Metabolites in roots of the common wild soybean (Glycine soja) ecotype under normal potassium supply

Wild soybean (Glycine soja) is the undomesticated relative of cultivated soybean and a source of stress-tolerance traits. These roots come from plants of a common ecotype grown in pots with a normal potassium supply, the control for a low-potassium experiment. Root extracts were methoximated and silylated, then analysed by gas chromatography–mass spectrometry, which detects mainly sugars, organic acids, amino acids and fatty acids.

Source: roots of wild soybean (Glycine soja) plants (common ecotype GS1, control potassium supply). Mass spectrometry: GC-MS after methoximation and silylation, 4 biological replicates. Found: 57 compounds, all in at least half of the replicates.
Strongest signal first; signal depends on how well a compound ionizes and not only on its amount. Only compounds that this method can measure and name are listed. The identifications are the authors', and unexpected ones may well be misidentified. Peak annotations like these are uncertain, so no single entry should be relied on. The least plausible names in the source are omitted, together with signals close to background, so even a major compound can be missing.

1. Sucrose
2. Fructose
3. Ethanolamine
4. Palmitic acid
5. GABA
6. Malic acid
7. Ribose
8. myo-Inositol
9. Succinic acid
10. Lactic acid
11. Glycerol
12. Stearic acid
13. Glucose 1-phosphate
14. Maltose
15. Alanine
16. Threonic acid
17. Citric acid
18. Trehalose
19. Glutamine
20. Citrulline
21. Fumaric acid
22. 2-Oxobutanoic acid
23. Glycolic acid
24. Benzoic acid
25. Glycine
26. Inosine
27. 4-Hydroxybenzoic acid
28. Ascorbic acid
29. Ornithine
30. Sedoheptulose
31. Shikimic acid
32. Malonic acid
33. Glutamic acid
34. beta-Alanine
35. Phytol
36. Xylose
37. Valine
38. Oxalic acid
39. Galacturonic acid
40. Spermidine
41. Galactinol
42. Glucose 6-phosphate
43. MG 16:0
44. Raffinose
45. Oleic acid
46. Asparagine — seen in 3 of 4
47. Galactose
48. Uracil — seen in 3 of 4
49. Glucose — seen in 3 of 4
50. Glyceric acid — seen in 3 of 4
51. Isoleucine
52. Proline
53. Cysteine — seen in 3 of 4
54. Myristic acid — seen in 2 of 4
55. Nicotinamide — seen in 2 of 4
56. Serine — seen in 3 of 4
57. 6-Phosphogluconic acid

Sucrose leads the list by a wide margin, followed by fructose, ethanolamine and palmitic acid. The TCA-cycle acids malate, succinate, citrate and fumarate are all detected. Raffinose and its precursor galactinol appear only at low levels.